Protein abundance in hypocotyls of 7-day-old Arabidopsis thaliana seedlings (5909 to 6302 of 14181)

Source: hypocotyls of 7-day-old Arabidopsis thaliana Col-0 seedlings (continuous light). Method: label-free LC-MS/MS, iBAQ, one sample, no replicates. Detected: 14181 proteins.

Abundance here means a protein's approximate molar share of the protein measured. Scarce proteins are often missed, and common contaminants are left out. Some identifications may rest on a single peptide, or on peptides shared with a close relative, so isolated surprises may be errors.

Gene name	Description	Amount (ppm)
MAMYB	Transcription factor MAMYB	10
EIF3B-2		10
UTR6	CMP-sialic acid transporter 3	10
AT2G01710		10
TIM22-3	Mitochondrial import inner membrane translocase subunit TIM22-3	10
CYP63	Peptidyl-prolyl cis-trans isomerase CYP63	10
RLP4	Receptor-like protein 4	10
SAE2	SUMO-activating enzyme subunit 2	10
At3g07690	Glycerol-3-phosphate dehydrogenase [NAD(+)] At3g07690, cytosolic	10
At2g32500	At2g32500	10
GOS12	Golgi SNAP receptor complex member 1-2	10
At3g19740	P-loop containing nucleoside triphosphate hydrolases superfamily protein	10
IP5P15	Type II inositol polyphosphate 5-phosphatase 15	10
At5g48370	HotDog ACOT-type domain-containing protein	10
At4g08280	Glutaredoxin-like protein	10
At4g31360	Uncharacterized protein AT4g31360	10
UBP10	Ubiquitin carboxyl-terminal hydrolase 10	10
At1g14820	AT1G14820 protein	10
At1g18700	DNAJ heat shock N-terminal domain-containing protein	10
At5g18470	Bulb-type lectin domain-containing protein	10
At4g16580	Probable protein phosphatase 2C 55	10
CYP86A2	Cytochrome P450 86A2	10
RAP74	Transcription initiation factor IIF subunit alpha	10
At4g24090	Uncharacterized protein AT4g24090	10
PP2C64	Probable protein phosphatase 2C 64	10
At1g15480	Pentatricopeptide repeat-containing protein At1g15480, mitochondrial	10
CSLC6	Probable xyloglucan glycosyltransferase 6	10
FPP4	Filament-like plant protein 4	10
At1g73170	P-loop containing nucleoside triphosphate hydrolases superfamily protein	10
At2g31800	Protein kinase domain-containing protein	10
ALG11	GDP-Man:Man(3)GlcNAc(2)-PP-Dol alpha-1,2-mannosyltransferase	10
At5g59460	Scarecrow-like transcription factor 11 (SCL11)	10
At1g45150	Alpha-1,6-mannosyl-glycoprotein 2-beta-N-acetylglucosaminyltransferase	10
NEK7	Serine/threonine-protein kinase Nek7	10
At3g59650	Large ribosomal subunit protein mL43	10
At3g06530	Uncharacterized protein At3g06530	10
At5g55860	WEB family protein At5g55860	10
At4g21570	Organic solute transporter ostalpha protein (DUF300)	10
CS26	S-sulfo-L-cysteine synthase (O-acetyl-L-serine-dependent), chloroplastic	10
At1g02180	Ferredoxin-like protein	10
MCM3	DNA replication licensing factor MCM3	10
ELP2	Elongator complex protein 2	10
At1g79390	(thale cress) hypothetical protein	10
THO5B	THO complex subunit 5B	10
At4g13500	At4g13500	10
CM1	Chorismate mutase 1, chloroplastic	10
PDIL1-5	Protein disulfide isomerase-like 1-5	10
At2g39670	Radical SAM superfamily protein	10
CASP1	Casparian strip membrane protein 1	10
At1g55840	At1g55840/F14J16_2	10
At5g18850	Low-density receptor-like protein	10
NUP43	Nuclear pore complex protein NUP43	10
CALS2	Callose synthase 2	10
TBL12	Protein trichome birefringence-like 12	10
GUX3	Putative UDP-glucuronate:xylan alpha-glucuronosyltransferase 3	10
PTAC3		10
At2g01070	Lung seven transmembrane receptor family protein	10
ZYP1A	Synaptonemal complex protein 1	9.9
At5g65205	AT5g10050/T31P16_40	9.9
At3g57340	J domain-containing protein	9.9
At1g73920	Partial AB-hydrolase lipase domain-containing protein	9.9
SCL33	Serine/arginine-rich SC35-like splicing factor SCL33	9.9
At1g09160	Probable protein phosphatase 2C 5	9.9
RLF	Cytochrome b5 domain-containing protein RLF	9.9
DWA2	WD repeat-containing protein DWA2	9.9
ARAD1	Probable arabinosyltransferase ARAD1	9.9
AT5G15802		9.9
At4g01390	Uncharacterized protein AT4g01390	9.9
At5g22140	FAD/NAD(P)-binding oxidoreductase family protein	9.9
CWINV3	Beta-fructofuranosidase, insoluble isoenzyme CWINV3	9.9
At1g10865	Cytochrome C oxidase assembly factor	9.9
At2g26680	Expressed protein	9.9
NAKR1	Protein SODIUM POTASSIUM ROOT DEFECTIVE 1	9.9
XRN4	5'-3' exoribonuclease 4	9.9
At1g71070	At1g71070/F23N20_6	9.9
At2g04940	Phospholipid scramblase	9.8
MAP65-2	65-kDa microtubule-associated protein 2	9.8
At5g24810	ABC1 family protein	9.8
AT5G02710		9.8
HY2	Phytochromobilin:ferredoxin oxidoreductase, chloroplastic	9.8
UGT74E2	UDP-glycosyltransferase 74E2	9.8
INVA	Alkaline/neutral invertase A, mitochondrial	9.8
IQD32	Protein IQ-DOMAIN 32	9.8
XYN3	Endo-1,4-beta-xylanase 3	9.8
At2g30105	LRR repeats and ubiquitin-like domain-containing protein At2g30105	9.8
UXS6	UDP-glucuronic acid decarboxylase 6	9.8
TPS09	Terpenoid synthase 9	9.8
LTPG7	Non-specific lipid transfer protein GPI-anchored 7	9.8
BIG1	Brefeldin A-inhibited guanine nucleotide-exchange protein 1	9.8
At1g68730	DNL-type domain-containing protein	9.8
At5g18550	Zinc finger CCCH domain-containing protein 58	9.8
DBR4	Double-stranded RNA-binding protein 4	9.8
At5g45920	GDSL esterase/lipase At5g45920	9.8
ZOP1	Zinc finger protein ZOP1	9.8
At5g28830	Calcium-binding EF hand family protein	9.8
DTX40	Protein DETOXIFICATION 40	9.8
At5g09890	non-specific serine/threonine protein kinase	9.7
EMB2756		9.7
At5g66810	CTLH domain-containing protein	9.7
PRT1	E3 ubiquitin-protein ligase PRT1	9.7
At1g15370	Coatomer subunit zeta	9.7
FLY1	Transmembrane E3 ubiquitin-protein ligase FLY1	9.7
At2g13440	Glucose-inhibited division family A protein	9.7
CKL12	Casein kinase 1-like protein 12	9.7
QCT	Glutaminyl-peptide cyclotransferase	9.7
MUB1	Membrane-anchored ubiquitin-fold protein 1	9.7
CDKB1-1	Cyclin-dependent kinase B1-1	9.7
NUP107	Nuclear pore complex protein NUP107	9.7
SCAR4	Protein SCAR4	9.7
VAMP726	Putative vesicle-associated membrane protein 726	9.7
At1g44770	At1g44770	9.7
GRIK1	Serine/threonine-protein kinase GRIK1	9.7
SMP2	Pre-mRNA-splicing factor SLU7-B	9.7
SNAP33	SNAP25 homologous protein SNAP33	9.7
At4g36960	RRM domain-containing protein	9.7
CAMTA2	Calmodulin-binding transcription activator 2	9.7
UBC5	Ubiquitin-conjugating enzyme E2 5	9.7
At2g13100	Putative glycerol-3-phosphate transporter 5	9.7
At1g76200	NADH dehydrogenase [ubiquinone] 1 beta subcomplex subunit 2	9.6
At5g17510	Glutamine-rich protein	9.6
RRP44A	Exosome complex exonuclease RRP44 homolog A	9.6
At1g20430	Uncharacterized protein	9.6
At4g24160	1-acylglycerol-3-phosphate O-acyltransferase	9.6
MEBL	Membrane protein of ER body-like protein	9.6
At1g23280	Protein MAK16 homolog	9.6
At2g16460	Uncharacterized protein	9.6
At5g25270	Ubiquitin-like superfamily protein	9.6
RBM25	RNA-binding motif protein 25	9.6
SMC2-1	Structural maintenance of chromosomes protein 2-1	9.6
HNL	Alpha-hydroxynitrile lyase	9.6
SYP43	Syntaxin-43	9.6
DGR1	Protein DUF642 L-GALACTONO-1,4-LACTONE-RESPONSIVE GENE 1	9.6
CUV	Pre-mRNA-splicing factor ATP-dependent RNA helicase DEAH7	9.6
LCV1	Protein LIKE COV 1	9.6
At4g25660	At4g25660	9.6
IRX14	Beta-1,4-xylosyltransferase IRX14	9.6
XYLT	Beta-1,2-xylosyltransferase	9.6
WNK1	Serine/threonine-protein kinase WNK1	9.6
MINE1	Cell division topological specificity factor homolog, chloroplastic	9.6
IMP4		9.6
At4g25870	At4g25870	9.6
At1g30540	N-acetyl-D-glucosamine kinase	9.6
APX6	Putative L-ascorbate peroxidase 6	9.6
At5g25080	Nuclear nucleic acid-binding protein C1D	9.5
RPL13AC	Large ribosomal subunit protein uL13x	9.5
At1g01730	T1N6.14 protein	9.5
CRP1	Pentatricopeptide repeat-containing protein At5g42310, chloroplastic	9.5
ILL3	IAA-amino acid hydrolase ILR1-like 3	9.5
PSB27-2	Photosystem II D1 precursor processing protein PSB27-H2, chloroplastic	9.5
SWA2	Protein SLOW WALKER 2	9.5
MUCI70	Probable hexosyltransferase MUCI70	9.5
ENY	Zinc finger protein ENHYDROUS	9.5
BASS5	Probable sodium/metabolite cotransporter BASS5, chloroplastic	9.5
PER62	Peroxidase 62	9.5
At3g19810	Large ribosomal RNA subunit accumulation protein YCED homolog 1, chloroplastic	9.5
At2g43110	At2g43110	9.5
At5g16410	HXXXD-type acyl-transferase family protein	9.5
DXO1	NAD-capped RNA hydrolase DXO1	9.5
TFIIB1	Transcription initiation factor IIB-1	9.5
PUX9	Plant UBX domain-containing protein 9	9.5
ALKBH10B	RNA demethylase ALKBH10B	9.5
At4g33625	At4g33625	9.5
TUBA6	Tubulin alpha-6 chain	9.5
At2g42230	TBCC domain-containing protein 1	9.5
At5g53650	Transmembrane protein	9.5
MENG	2-phytyl-1,4-beta-naphthoquinone methyltransferase, chloroplastic	9.5
At1g15400	Uncharacterized protein At1g15400	9.5
At4g24810	Uncharacterized protein At4g24810	9.5
At5g56140	KH domain-containing protein At5g56140	9.5
CYP94D2		9.5
DPMS1	Dolichol-phosphate mannosyltransferase subunit 1	9.4
At5g51180	DUF676 domain-containing protein	9.4
TPR1	Topless-related protein 1	9.4
AAO3	Abscisic-aldehyde oxidase	9.4
AGD3	ADP-ribosylation factor GTPase-activating protein AGD3	9.4
At5g37990	Probable S-adenosylmethionine-dependent methyltransferase At5g37990	9.4
PNSB5	Photosynthetic NDH subunit of subcomplex B 5, chloroplastic	9.4
At5g01460	LIMR family protein At5g01460	9.4
IP5P3	Type IV inositol polyphosphate 5-phosphatase 3	9.4
At1g67325	RanBP2-type zinc finger protein At1g67325	9.4
GYRBC	DNA gyrase subunit B, chloroplastic	9.4
DCAF1	DDB1- and CUL4-associated factor homolog 1	9.4
XRCC4	DNA repair protein XRCC4	9.4
At3g11230	Protein yippee-like At3g11230	9.4
At2g37020	Translin family protein	9.4
MKP1	Protein-tyrosine-phosphatase MKP1	9.4
ML5	Protein MEI2-like 5	9.4
CYP86A8	Cytochrome P450 86A8	9.4
At1g30880	Uncharacterized protein	9.4
ABCB26	ABC transporter B family member 26, chloroplastic	9.3
HISN5A	Imidazoleglycerol-phosphate dehydratase 1, chloroplastic	9.3
VPS60-1	Vacuolar protein sorting-associated protein 60.1	9.3
ESD4	Ubiquitin-like-specific protease ESD4	9.3
TDT	Tonoplast dicarboxylate transporter	9.3
At5g55960	Transmembrane protein 245	9.3
STR8	Rhodanese-like domain-containing protein 8, chloroplastic	9.3
AT4G30720		9.3
BCAT1	Branched-chain-amino-acid aminotransferase 1, mitochondrial	9.3
At1g55360	Uncharacterized protein At1g55360	9.3
PDLP2	Plasmodesmata-located protein 2	9.3
At2g03430	Putative ankyrin	9.3
PAD2	Proteasome subunit alpha type-7-B	9.3
TOM20-4	Mitochondrial import receptor subunit TOM20-4	9.3
At2g12462	Sterile alpha motif (SAM) domain protein	9.3
IGMT1	Indole glucosinolate O-methyltransferase 1	9.3
BHLH128	Transcription factor bHLH128	9.3
At2g17705	MsrB domain-containing protein	9.3
QSOX1	Sulfhydryl oxidase 1	9.3
At2g43720	FAM136A-like protein (DUF842)	9.3
TGH	G patch domain-containing protein TGH	9.3
At3g01380	GPI ethanolamine phosphate transferase 1	9.3
At3g52170	DNA binding protein	9.3
TRM11		9.2
SYN4	Sister chromatid cohesion 1 protein 4	9.2
AT3G44850		9.2
At1g62850	Class I peptide chain release factor	9.2
At4g18230	UDP-N-acetylglucosamine transferase subunit ALG14	9.2
GSTU22	Glutathione S-transferase U22	9.2
At5g65910	BSD domain-containing protein	9.2
At1g72170	MICOS complex subunit Mic10	9.2
AT1G25260		9.2
GTL1	Trihelix transcription factor GTL1	9.2
At1g15280	Uncharacterized protein At1g15280	9.2
HMGB1	High mobility group B protein 1	9.2
GAPCP2	Glyceraldehyde-3-phosphate dehydrogenase GAPCP2, chloroplastic	9.2
At2g18360	Alpha/beta-Hydrolases superfamily protein	9.2
AT3G10630	Glycosyltransferase	9.2
PHF1	SEC12-like protein 1	9.2
At2g27900	AT2G27900 protein	9.2
At1g32460	F5D14.24 protein	9.2
AT1G78880		9.2
SMT3	24-methylenesterol C-methyltransferase 3	9.2
At4g37020	Uncharacterized protein	9.2
At5g22080	Chaperone DnaJ-domain superfamily protein	9.2
RH29	Putative DEAD-box ATP-dependent RNA helicase 29	9.2
CKL8	Casein kinase 1-like protein 8	9.2
RH22	DEAD-box ATP-dependent RNA helicase 22	9.2
RLT3	Homeobox-DDT domain protein RLT3	9.2
EDR1	Serine/threonine-protein kinase EDR1	9.1
AHL23	AT-hook motif nuclear-localized protein 23	9.1
At5g48380	Probably inactive leucine-rich repeat receptor-like protein kinase At5g48380	9.1
EAP3	Protein ENDOPLASMIC RETICULUM-ARRESTED PEN3	9.1
CBP60C	Calmodulin-binding protein 60 C	9.1
At2g33585	Subtilisin-like protease	9.1
At2g32450	Uncharacterized TPR repeat-containing protein At2g32450	9.1
At3g20720	Amino-terminal region of chorein	9.1
AMSH3	AMSH-like ubiquitin thioesterase 3	9.1
At1g32160	At1g32160/F3C3_6	9.1
At1g23130	At1g23130/T26J12_10	9.1
XTH20	Xyloglucan endotransglucosylase/hydrolase protein 20	9.1
At3g04820	Pseudouridine synthase family protein	9.1
At1g68680	At1g68680	9.1
COPT5	Copper transporter 5	9.1
TBL37	Protein trichome birefringence-like 37	9.1
RIBA3	Monofunctional riboflavin biosynthesis protein RIBA 3, chloroplastic	9.1
XI-E	Myosin-11	9.1
ECT1	YTH domain-containing protein ECT1	9.1
At1g08530	Chitinase-like protein	9.1
gpmA2	2,3-bisphosphoglycerate-dependent phosphoglycerate mutase 2	9.1
At5g18460	Neprosin PEP catalytic domain-containing protein	9.1
APX5	L-ascorbate peroxidase 5, peroxisomal	9.1
AT5G54870		9.1
At1g21660	AT1G21660 protein	9.1
AMT1-3	Ammonium transporter 1 member 3	9.1
SERGT1	Peptidyl serine alpha-galactosyltransferase	9
RBL3	RHOMBOID-like protein 3	9
XI-1	Myosin-5	9
SAT2	Serine acetyltransferase 2	9
IQM3	IQ domain-containing protein IQM3	9
SUVH9	Histone-lysine N-methyltransferase family member SUVH9	9
VHA-B3	V-type proton ATPase subunit B3	9
At1g21480	Exostosin family protein	9
CYP57	Peptidyl-prolyl cis-trans isomerase CYP57	9
TOC120	Translocase of chloroplast 120, chloroplastic	9
NADK3	NADH kinase	9
At1g11480	Eukaryotic translation initiation factor-like protein	9
At3g19800	Large ribosomal RNA subunit accumulation protein YCED homolog 2, chloroplastic	9
ABCI11	ABC transporter I family member 11, chloroplastic	9
At2g44970	Uncharacterized protein At2g44970	9
At1g68070	RING-type E3 ubiquitin transferase	9
At1g75210	Cytosolic IMP-GMP specific 5-nucleotidase, putative	9
PIR	Protein PIR	9
UPM1	S-adenosyl-L-methionine-dependent uroporphyrinogen III methyltransferase, chloroplastic	9
FUT1	Galactoside 2-alpha-L-fucosyltransferase	9
UBC6	Ubiquitin-conjugating enzyme E2 6	9
At1g48090	Calcium-dependent lipid-binding family protein	9
At1g14910	Putative clathrin assembly protein At1g14910	9
At5g25770	Alpha/beta-Hydrolases superfamily protein	9
At1g24160	Uncharacterized protein	8.9
At3g57320	Threonine-tRNA ligase 2	8.9
At1g56220	Dormancy-associated protein homolog 3	8.9
At5g59210	Myosin heavy chain-like protein	8.9
NAC052	NAC domain containing protein 52	8.9
SSL7	Protein STRICTOSIDINE SYNTHASE-LIKE 7	8.9
ATG6	Beclin-1-like protein	8.9
At5g17060	ADP-ribosylation factor	8.9
APC1	Calcium-dependent mitochondrial ATP-magnesium/phosphate carrier protein 1	8.9
At5g44390	Berberine bridge enzyme-like 25	8.9
At3g27325	GPI inositol-deacylase	8.9
At3g59630	2-(3-amino-3-carboxypropyl)histidine synthase subunit 2	8.9
OEP24A	Outer envelope pore protein 24A, chloroplastic	8.9
NDA2	Internal alternative NAD(P)H-ubiquinone oxidoreductase A2, mitochondrial	8.9
At3g06040	Ribosomal protein L12/ ATP-dependent Clp protease adaptor protein ClpS family protein	8.9
AT5G62360		8.8
At3g15590	Pentatricopeptide repeat-containing protein At3g15590, mitochondrial	8.8
At3g24530	AAA-type ATPase family protein / ankyrin repeat family protein	8.8
AT5G57960		8.8
ICR2	Interactor of constitutive active ROPs 2, chloroplastic	8.8
JMJ14	Lysine-specific demethylase JMJ14	8.8
At2g43590	Endochitinase At2g43590	8.8
NUP214	Nuclear pore complex protein NUP214	8.8
At1g14310	F14L17.7 protein	8.8
AT3G01740		8.8
SGS3	Protein SUPPRESSOR OF GENE SILENCING 3	8.8
At3g10080	Germin-like protein subfamily 3 member 2	8.8
ABCD1	ABC transporter D family member 1	8.8
RPS17C	Small ribosomal subunit protein eS17x	8.8
At2g45630	Putative glycerate dehydrogenase	8.8
ABCB20	ABC transporter B family member 20	8.8
HOS1	E3 ubiquitin-protein ligase HOS1	8.8
CAD6	Probable cinnamyl alcohol dehydrogenase 6	8.8
TPS8	Probable alpha,alpha-trehalose-phosphate synthase [UDP-forming] 8	8.8
At2g19340	Uncharacterized protein At2g19340	8.8
BZR2	Protein BRASSINAZOLE-RESISTANT 2	8.8
PLR3	Probable pinoresinol-lariciresinol reductase 3	8.8
STL1	Probable glycosyltransferase STELLO1	8.8
At2g46630	Putative extensin	8.8
PWP2	Periodic tryptophan protein 2	8.8
ADK	Adenylate kinase 1, chloroplastic	8.7
ALA3	Phospholipid-transporting ATPase 3	8.7
CBSDUF2	DUF21 domain-containing protein At4g14230	8.7
STP13	Sugar transport protein 13	8.7
SWI3C	SWI/SNF complex subunit SWI3C	8.7
GATA25	GATA transcription factor 25	8.7
At1g19370	F18O14.9	8.7
TFCC	Tubulin-folding cofactor C	8.7
PDF1A	Peptide deformylase 1A, chloroplastic/mitochondrial	8.7
At3g01660	At3g01660	8.7
At1g06070	BZIP domain-containing protein	8.7
At1g63310	Uncharacterized protein At1g63310	8.7
At5g65860	Protein arginine N-methyltransferase 2	8.7
At1g54790	GDSL esterase/lipase At1g54790	8.7
At5g58005	Cytochrome c oxidase, subunit Vib family protein	8.7
VPS24-1	Vacuolar protein sorting-associated protein 24 homolog 1	8.7
AT5G38600		8.7
At5g15680	(thale cress) hypothetical protein	8.7
At3g27390	Uncharacterized membrane protein At3g27390	8.7
LSM5	Sm-like protein LSM5	8.7
TBL16	Protein trichome birefringence-like 16	8.7
MKK6	Mitogen-activated protein kinase kinase 6	8.7
CITRX	Thioredoxin-like protein CITRX, chloroplastic	8.7
AT5G10200		8.6
RDM4	RNA-directed DNA methylation 4	8.6
UGT84A3	UDP-glycosyltransferase 84A3	8.6
At1g69680	(thale cress) hypothetical protein	8.6
TAF9	Transcription initiation factor TFIID subunit 9	8.6
At1g65030	At1g65030	8.6
At4g00780	MATH domain-containing protein	8.6
MTR4	DExH-box ATP-dependent RNA helicase DExH9	8.6
At1g52370	Large ribosomal subunit protein uL22c	8.6
TFCD	Tubulin-folding cofactor D	8.6
At1g30300	(thale cress) hypothetical protein	8.6
BASS4	Probable sodium/metabolite cotransporter BASS4, chloroplastic	8.6
FPP7	Filament-like plant protein 7	8.6
UXS4	UDP-glucuronic acid decarboxylase 4	8.6
At1g22060	Sporulation-specific protein	8.6
UGE5	UDP-glucose 4-epimerase 5	8.6
SDN3	Small RNA degrading nuclease 3	8.6
At4g01560	MEE49	8.6
DAD1	Dolichyl-diphosphooligosaccharide--protein glycosyltransferase subunit DAD1	8.6
CYP86A1	Cytochrome P450 86A1	8.6
RGLG4	E3 ubiquitin-protein ligase RGLG4	8.6
WPP1	WPP domain-containing protein 1	8.6
At5g38360	Uncharacterized protein At5g38360	8.5
At1g73240	Nucleoporin protein Ndc1-Nup protein	8.5
FIE	Polycomb group protein FERTILIZATION-INDEPENDENT ENDOSPERM	8.5
At1g58110	Basic-leucine zipper (BZIP) transcription factor family protein	8.5
RLP57	Receptor-like protein 57	8.5
At1g22970	Cyclin-D1-binding protein	8.5
At4g11270	Uncharacterized protein At4g11270	8.5
PNSL2	Photosynthetic NDH subunit of lumenal location 2, chloroplastic	8.5
BGAL12	Beta-galactosidase 12	8.5
At1g27430	GYF domain-containing protein	8.5
SPHK1	Sphingosine kinase 1	8.5
CLC-G	Putative chloride channel-like protein CLC-g	8.5
At3g09250	Nuclear transport factor 2 (NTF2) family protein	8.5
At3g24570	Peroxisomal membrane 22 kDa (Mpv17/PMP22) family protein	8.5
At5g05570	V-SNARE coiled-coil homology domain-containing protein	8.5
SULTR4;2	Probable sulfate transporter 4.2	8.5
At2g27360	GDSL esterase/lipase At2g27360	8.5
RRC1	Protein RRC1	8.5
At1g33050	Uncharacterized protein	8.5
CP1	Calcium-binding protein CP1	8.5
At2g21590	Probable glucose-1-phosphate adenylyltransferase large subunit, chloroplastic	8.5